Title: Isodeoxycholic acid

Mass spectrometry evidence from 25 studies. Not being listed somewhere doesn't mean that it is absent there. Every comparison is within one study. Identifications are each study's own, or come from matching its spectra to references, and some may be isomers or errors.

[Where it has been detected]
feces (Homo sapiens); 8 studies
feces (Mus musculus); 7 studies
feces (Rattus norvegicus); 3 studies
blood serum (Homo sapiens); 2 studies
liver (Mus musculus); 2 studies
blood plasma (Homo sapiens); 1 study
colon contents (Mus musculus); 1 study
colonic contents (Mus musculus); 1 study
cecal contents (Mus musculus); 1 study
liver (Rattus norvegicus); 1 study
ileal contents (Rattus norvegicus); 1 study

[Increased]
feces of human infants at risk of allergy | 12 months vs 6 months, vaginally delivered non-allergic infants | 6.8× (n=39)

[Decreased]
liver of male Sprague-Dawley rats with high-fat diet-induced hyperlipidemia | phytosterols (500 mg/kg/day, 13 weeks) vs vehicle, both on a high-fat diet | 16× (n=6)